Title: SM 18:1;O2/22:0

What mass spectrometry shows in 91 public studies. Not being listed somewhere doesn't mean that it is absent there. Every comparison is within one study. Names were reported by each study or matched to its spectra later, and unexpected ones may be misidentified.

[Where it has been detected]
- liver (Mus musculus); 11 studies
- blood plasma (Homo sapiens); 10 studies
- blood serum (Homo sapiens); 5 studies
- blood serum (Mus musculus); 5 studies
- blood serum (Rattus norvegicus); 4 studies
- blood plasma (Mus musculus); 3 studies
- colon (Mus musculus); 2 studies
- milk (Sus scrofa); 2 studies
- milk (Bos grunniens); 1 study
- milk (Bos taurus); 1 study
- milk (Bubalus bubalis); 1 study
- milk (Camelus bactrianus); 1 study
- milk (Capra hircus); 1 study
- CHO-K1 GS cells (Cricetulus griseus); 1 study
- CHO-K1 cells (Cricetulus griseus); 1 study
- CHO-S cells (Cricetulus griseus); 1 study
- CHO DG44 cells (Cricetulus griseus); 1 study
- CHO-DXB11 cells (Cricetulus griseus); 1 study
- epidermis (Epinephelus fuscoguttatus x Epinephelus lanceolatus); 1 study
- milk (Equus asinus); 1 study
- milk (Equus caballus); 1 study
- blood (Homo sapiens); 1 study
- liver (Homo sapiens); 1 study
- HL-60 cells (Homo sapiens); 1 study
- HEK293T cells (Homo sapiens); 1 study
- diabetic foot ulcer (Homo sapiens with Staphylococcus aureus); 1 study
- HEC-1-B cells (Homo sapiens); 1 study
- left atrial appendage (Homo sapiens); 1 study
- breast milk (Homo sapiens); 1 study
- synovial fluid (Homo sapiens); 1 study
- tear fluid (Homo sapiens); 1 study
- 786-O xenograft tumor (Homo sapiens with Mus musculus); 1 study
- cortical organoids (Homo sapiens); 1 study
- bronchial epithelial lining fluid (Homo sapiens); 1 study
- sputum (Homo sapiens); 1 study
- Ramos cells (Homo sapiens); 1 study
- saliva (Homo sapiens); 1 study
- urine (Homo sapiens); 1 study
- feces (Homo sapiens); 1 study
- gingiva (Homo sapiens); 1 study
- oropharynx (Homo sapiens); 1 study
- meningioma (Homo sapiens); 1 study
- milk (Homo sapiens); 1 study
- OVCAR-8 cells (Homo sapiens); 1 study
- follicular fluid (Homo sapiens); 1 study
- cerebral cortex (Homo sapiens); 1 study
- EO771 cells (Mus musculus); 1 study
- hematopoietic stem cells (Mus musculus); 1 study
- BV-2 cells (Mus musculus); 1 study
- skin wound (Mus musculus); 1 study
- skin (Mus musculus); 1 study
- MC3T3-E1 cells (Mus musculus); 1 study
- C2C12 cells (Mus musculus); 1 study
- hepatocytes (Mus musculus); 1 study
- left ventricle (Mus musculus); 1 study
- milk (Mus musculus); 1 study
- gastrocnemius muscle (Mus musculus); 1 study
- epididymal white adipose tissue (Mus musculus); 1 study
- skeletal muscle (Mus musculus); 1 study
- visceral white adipose tissue (Mus musculus); 1 study
- embryonic stem cells (Mus musculus); 1 study
- kidney (Mus musculus); 1 study
- brain (Mus musculus); 1 study
- RAW264.7 cells (Mus musculus); 1 study
- bone marrow-derived megakaryocytes (Mus musculus); 1 study
- bone marrow-derived macrophages (Mus musculus); 1 study
- cerebral cortex (Mus musculus); 1 study
- macrophages (Mus musculus); 1 study
- retina (Mus musculus); 1 study
- milk (Ovis aries); 1 study
- left ventricle (Papio anubis); 1 study
- liver (Rattus norvegicus); 1 study
- blood plasma (Rattus norvegicus); 1 study
- blood serum (Sus scrofa); 1 study
- oocytes (Sus scrofa); 1 study
- heart (Sus scrofa); 1 study
- liver (Sus scrofa); 1 study

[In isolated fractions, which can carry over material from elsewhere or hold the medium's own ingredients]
- Huh7 cells, Golgi apparatus (Homo sapiens); 1 study
- glioblastoma stem cells, culture medium (Homo sapiens); 1 study
- glioblastoma stem cells, culture medium (Homo sapiens with Rattus norvegicus); 1 study
- brain organoids, culture medium (Rattus norvegicus); 1 study

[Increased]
- day 3 vs day 1 of megakaryocyte differentiation [megakaryocytes differentiated in culture with thrombopoietin from bone marrow cells of adult C57BL/6J mice]: 2.5x (n=3)
- day 7 vs day 1 of megakaryocyte differentiation [megakaryocytes differentiated in culture with thrombopoietin from bone marrow cells of adult C57BL/6J mice]: 2.5x (n=3)
- high-fat diet vs control diet [liver of mice]: 2.3x (n=3)
- high altitude (4250 m) vs low altitude (2960 m) population [liver of adult male wild toad-headed lizards (Phrynocephalus vlangalii)]: 1.7x (n=10)

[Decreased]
- SGMS1 knockout vs wild type [human Huh7 hepatoma cells]: 12x (n=6)
- SGMS1 knockout vs wild type [Golgi fractions isolated from human Huh7 hepatoma cells]: 26x (n=5)
- female vs male, both XY sex chromosomes [liver of mice]: 1.6x (n=11)
- female vs male, both XX sex chromosomes [liver of mice]: 1.5x (n=10)
- Acaca deficiency vs control, day 8 after LCMV infection [donor T follicular helper cells sorted from spleens of mouse recipients 8 days after LCMV infection]: 2.3x (n=4)